Title: N-Acetylglucosaminylasparagine

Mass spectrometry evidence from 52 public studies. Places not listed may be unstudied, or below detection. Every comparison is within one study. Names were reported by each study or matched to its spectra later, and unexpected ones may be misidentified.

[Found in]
* blood plasma (Homo sapiens): 9 studies
* blood serum (Mus musculus): 5 studies
* feces (Homo sapiens): 4 studies
* urine (Homo sapiens): 3 studies
* blood serum (Homo sapiens): 3 studies
* liver (Mus musculus): 3 studies
* cecal contents (Mus musculus): 2 studies
* gastrocnemius muscle (Mus musculus): 2 studies
* quadriceps muscle (Mus musculus): 2 studies
* brain (Mus musculus): 2 studies
* leaf (Amaranthus caudatus): 1 study
* leaf (Amaranthus cruentus): 1 study
* leaf (Amaranthus hypochondriacus): 1 study
* head (Drosophila melanogaster): 1 study
* feces (Felis catus): 1 study
* HEK293 cells (Homo sapiens): 1 study
* Ramos cells (Homo sapiens): 1 study
* B cells (Homo sapiens): 1 study
* PC-3M cells (Homo sapiens): 1 study
* skin (Homo sapiens): 1 study
* patient-derived xenograft tumor (Homo sapiens with Mus musculus): 1 study
* breast tumor (Homo sapiens): 1 study
* leukocytes (Homo sapiens): 1 study
* MCF-7 cells (Homo sapiens): 1 study
* MDA-MB-231 cells (Homo sapiens): 1 study
* glioblastoma xenograft (Homo sapiens with Mus musculus): 1 study
* pancreas (Homo sapiens): 1 study
* Panc 10.05 cells (Homo sapiens): 1 study
* ISE6 cells (Ixodes scapularis): 1 study
* ISE6 cells (Ixodes scapularis with Anaplasma phagocytophilum): 1 study
* ISE6 cells (Ixodes scapularis with Borrelia burgdorferi): 1 study
* ISE6 cells (Ixodes scapularis with Rickettsia buchneri): 1 study
* seed (Medicago truncatula): 1 study
* MSIE cells (Mus musculus): 1 study
* lung (Mus musculus): 1 study
* epididymal white adipose tissue (Mus musculus): 1 study
* skeletal muscle (Mus musculus): 1 study
* visceral white adipose tissue (Mus musculus): 1 study
* embryonic stem cells (Mus musculus): 1 study
* prostate (Mus musculus): 1 study
* placenta (Mus musculus): 1 study
* fetal serum (Mus musculus): 1 study
* cerebral cortex (Mus musculus): 1 study
* embryonic fibroblasts (Mus musculus): 1 study
* striatum (Mus musculus): 1 study
* heart (Mus musculus): 1 study
* feces (Mus musculus): 1 study
* grain (Oryza sativa): 1 study
* cecal content (Rattus norvegicus): 1 study
* heart (Sus scrofa): 1 study
* supragingival dental plaque (microbial community with Homo sapiens): 1 study

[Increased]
* feces of female C57BL/6J mice | antibiotic treatment vs untreated | 3.3× (n=8)
* immortalized mouse small intestinal epithelial (MSIE) cells | 2 mM butyrate (2 days) vs untreated | 3.8× (n=4)
* pancreatic tissue from patients with pancreatic ductal adenocarcinoma | PDAC tumor vs non-tumor pancreatic tissue | 1.7× (n=33)
* human PC-3M prostate cancer cells | KMT9α siRNA knockdown vs control siRNA (72 h) | 1.7× (n=6)
* dorsolateral prostate lobes of 24-week-old FVB mice | Hi-MYC vs wild type, both on control diet | 1.8× (n=6)
* dorsolateral prostate lobes of 24-week-old FVB mice | Hi-MYC vs wild type, both on high-fat diet | 1.9× (n=6)
* skin biopsies from the lower leg of older human adults | acute wound edge day 7 vs unwounded skin | 1.8× (n=13)
* skin biopsies from the lower leg of older human adults | chronic venous ulcer edge vs unwounded skin | 3.6× (n=9)

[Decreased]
* heads of mixed-sex adult Drosophila melanogaster on the iso31 background | redeye mutant vs iso31 control | 1.5× (n=5)
* leaves of 2-month-old greenhouse-grown Amaranthus cruentus plants | cultivar Hopi Red Dye vs Golden Giant | 2.2× (n=3)
* human Ramos Burkitt lymphoma cells | BCR knockout vs wild type, untreated | 7.8× (n=4)
* human Ramos Burkitt lymphoma cells | BCR knockout vs wild type, both with oligomycin (1 µM overnight) | 8.2× (n=4)